Nasal lavage metabolites in children with Henoch-Schonlein purpura versus healthy children (HILIC LC-MS, positive mode)

Children with Henoch-Schonlein purpura without kidney involvement and healthy children provided saline nasal lavage fluid, whose cell-free supernatant was profiled by untargeted LC-MS in positive mode. Henoch-Schonlein purpura, also called IgA vasculitis, is the most common systemic vasculitis of childhood and often follows upper respiratory infection.

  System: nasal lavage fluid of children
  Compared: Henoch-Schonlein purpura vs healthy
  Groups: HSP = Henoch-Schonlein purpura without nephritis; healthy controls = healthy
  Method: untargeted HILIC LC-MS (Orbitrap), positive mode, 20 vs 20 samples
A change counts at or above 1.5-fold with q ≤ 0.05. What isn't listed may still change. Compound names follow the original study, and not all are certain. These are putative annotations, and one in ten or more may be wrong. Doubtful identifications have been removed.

Of 64 compounds compared, 1 was higher and 1 lower in “HSP” than in “healthy controls”.

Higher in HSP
Sphingosine: 2.3x, 17/18 agree, q=0.02.

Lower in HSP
Creatinine: 1.6x, 18/20 agree, q=0.004.

Sphingosine, a sphingolipid breakdown product, is higher in the patients, while creatinine is lower. Patients may have been receiving treatment, and the amount of secretion recovered by lavage varies between children.